Title: Small molecules in dried peeled stems of kava (Piper methysticum) by GC-MS

This sample is the inner stem of kava after the peel was removed, from dried plants of the noble cultivar Loa Leka harvested in Fiji at over three years of age. Kava's bioactive kavalactones are concentrated in underground parts but also occur in stems. Powdered material was extracted in acetone, silylated and analysed by GC-MS, with compounds named by library match.

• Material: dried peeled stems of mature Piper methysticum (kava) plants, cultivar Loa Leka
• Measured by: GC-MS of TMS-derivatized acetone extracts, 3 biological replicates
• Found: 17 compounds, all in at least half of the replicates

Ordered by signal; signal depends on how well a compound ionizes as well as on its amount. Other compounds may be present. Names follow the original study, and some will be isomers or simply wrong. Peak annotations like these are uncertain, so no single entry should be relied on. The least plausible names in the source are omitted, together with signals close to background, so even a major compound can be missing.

Dihydrokavain; Dihydromethysticin; 11-Methoxytetrahydroyangonin; Yangonin; Bornyl cinnamate; Desmethoxyyangonin; Kavain; Flavokawain A; Flavokawain B; Dihydroalatamide; 5,7-Dimethoxyflavanone; 2',4-Dihydroxy-4',6'-dimethoxychalcone or Pinostrobin; Palmitic acid; 1-(m-Methoxycinnamoyl)pyrrolidine; Hispidin; 4',7-Di-O-methylnaringenin; Squalene.

Kavain is present but comparatively minor.